## Plasma metabolite changes between acute non-severe COVID-19 and 30 days after discharge (negative-mode LC-MS)

The same adults with non-severe COVID-19 gave plasma during the acute, SARS-CoV-2-positive phase in hospital and again 30 days after discharge. Samples were heat-inactivated and profiled by reverse-phase LC-MS in negative ion mode, which captures phospholipids, bile acids, steroid sulfates and fatty acids.

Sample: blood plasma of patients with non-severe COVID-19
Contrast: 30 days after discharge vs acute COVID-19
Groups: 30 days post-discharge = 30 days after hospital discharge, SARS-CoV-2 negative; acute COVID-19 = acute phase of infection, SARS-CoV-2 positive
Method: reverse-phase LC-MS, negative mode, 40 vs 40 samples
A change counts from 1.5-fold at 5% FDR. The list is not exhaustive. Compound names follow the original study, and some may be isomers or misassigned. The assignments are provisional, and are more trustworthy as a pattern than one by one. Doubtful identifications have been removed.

Of 62 compounds tested, 2 were higher and 3 lower in “30 days post-discharge” than in “acute COVID-19”.

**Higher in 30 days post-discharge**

| metabolite | fold |
| --- | --- |
| Tauroursodeoxycholic acid | 1.9x |
| Hexadecanedioic acid | 1.5x |

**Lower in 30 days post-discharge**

| compound | fold |
| --- | --- |
| Dehydroepiandrosterone | 4.3x |
| 3-Methoxy-4-hydroxyphenylglycol sulfate | 3.4x |
| N-Acetylneuraminic acid | 2.1x |

Dehydroepiandrosterone, the noradrenaline metabolite 3-methoxy-4-hydroxyphenylglycol sulfate and N-acetylneuraminic acid are all lower at follow-up, meaning they were higher during acute illness. Tauroursodeoxycholic acid and hexadecanedioic acid rise after recovery. Patients received hospital treatment during the acute phase, and drug or herbal metabolites differ between the visits, so medication may contribute to some differences.